**Metabolites identified in feces of Sprague-Dawley rats given raw or Terminalia chebula-processed Aconitum kusnezoffii**

Male Sprague-Dawley rats received either vehicle or an oral dose of Aconitum kusnezoffii root for 7 days, given raw or after processing in a decoction of Terminalia chebula fruit. This processing is a traditional Mongolian medicine detoxification step, thought to work by hydrolysing the highly toxic diester aconitine alkaloids and by letting tannins bind them. Feces collected over 24 hours were extracted and analysed by untargeted hydrophilic-interaction LC-MS, and the compounds named here come from all groups together.

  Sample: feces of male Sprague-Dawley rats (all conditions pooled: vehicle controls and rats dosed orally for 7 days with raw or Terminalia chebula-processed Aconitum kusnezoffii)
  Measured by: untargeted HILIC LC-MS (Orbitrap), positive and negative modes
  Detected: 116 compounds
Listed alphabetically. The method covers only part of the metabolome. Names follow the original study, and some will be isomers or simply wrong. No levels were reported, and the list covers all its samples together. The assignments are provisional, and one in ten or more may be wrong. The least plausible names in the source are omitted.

  1-Methylguanine
  1-Methylhistamine
  1-Methylnicotinamide
  2-Piperidone
  4-Guanidinobutanoic acid
  5'-Methylthioadenosine
  Aconine
  Adenosine
  Ala-Ala
  Ala-Glu
  Ala-Ser
  AMP
  Arg-Ala
  Benzoylaconine
  Betaine
  Bilirubin
  Biotin
  CAR 14:0
  CAR 16:0
  CAR 16:1
  CAR 18:1
  CAR 18:2
  Carnitine
  Cer 18:0;O2/16:0
  Cer 18:0;O2/18:0
  Cer 18:1;O2/16:0
  Cer 18:1;O2/18:0
  Cholest-4-en-3-one
  Choline
  Creatine
  Creatinine
  Deoxyadenosine
  Dihydrothymine
  FA 18:2
  FA 22:4
  Gly-Ile
  Gly-Pro
  Histamine
  Histidine
  Hyocholic acid
  Ile-Pro
  Ile-Thr
  Indican
  Leu-Ala
  Leu-Lys
  LPC 14:0
  LPC 16:0
  LPC 16:1
  LPC 17:0
  LPC 18:0
  LPC 18:1
  LPC 18:2
  LPC 20:4
  LPC 22:6
  LPC O-16:0
  LPC O-18:0
  LPC O-18:1
  LPC P-16:0
  LPE 16:1
  LPE 18:0
  LPE 18:1
  LPE 18:2
  LPE 20:4
  LPE P-16:0
  Lys-Leu
  Lys-Pro
  Lys-Val
  Maltose
  Maltotriose
  Mesaconine
  Methyl 6-O-galloyl-beta-D-glucopyranoside
  N-Acetylarginine
  N-Acetylcadaverine
  N-Acetylputrescine
  N6,N6,N6-Trimethyllysine
  NAD+
  Nicotinamide
  PC 14:0_16:0
  PC 16:0_18:0
  PC 16:0_20:4
  PC 34:3
  PC 36:5
  PE 16:0_16:0
  PE 18:2_18:2
  Phe-Ala
  Phe-Gly
  Phe-Phe
  Phosphocholine
  Pipecolic acid
  Pro-Ala
  Pro-Pro
  Pro-Ser
  Pro-Thr
  Riboflavin
  Serotonin
  SM 34:1;O2
  SPB 18:0;O2
  Stachydrine
  Stercobilin
  Stigmasterol
  Thiamine
  Thr-Leu
  Thr-Phe
  Threonine
  Trigonelline
  Tryptamine
  Tryptophan
  Tyramine
  Urocanic acid
  Val-Ala
  Val-Ile
  Val-Met
  Val-Phe
  Val-Tyr
  Val-Val
  Xanthurenic acid

Several aconite alkaloids are among the identifications: aconine, benzoylaconine and mesaconine, the less toxic hydrolysis products of the diester aconitines. These, and the galloyl glucoside typical of Terminalia, most likely come from the dosed animals, since the list pools treated and control rats. Plant compounds such as stachydrine, trigonelline and stigmasterol probably reflect the chow, and the bile pigments stercobilin and bilirubin, carnitines, lysophospholipids and many dipeptides show the mix of host, diet and microbial products expected in feces.